# Short-chain fatty acids in feces of sham-irradiated mice

Fecal pellets were collected from control mice that were handled like irradiated animals but not exposed. These mice served as controls in a study of radiation, probiotics and the gut–brain axis. Short-chain fatty acids are made mainly by gut bacteria fermenting dietary fibre and, for the branched forms, amino acids. They were measured by targeted gas chromatography–mass spectrometry against standard curves.

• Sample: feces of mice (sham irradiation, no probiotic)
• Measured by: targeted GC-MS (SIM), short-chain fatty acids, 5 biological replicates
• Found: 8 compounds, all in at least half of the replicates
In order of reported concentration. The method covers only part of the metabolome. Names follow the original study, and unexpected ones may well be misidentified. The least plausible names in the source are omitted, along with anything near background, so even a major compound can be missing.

Acetic acid; Propionic acid; Butyric acid; Isobutyric acid; Isovaleric acid; Valeric acid; Caproic acid; Isocaproic acid.

Acetic acid leads the list, followed by propionic and butyric acid, the three main products of bacterial fibre fermentation. The branched-chain acids (isobutyric and isovaleric), which come mainly from fermentation of valine and leucine, and the longer valeric and caproic acids are present at much lower levels.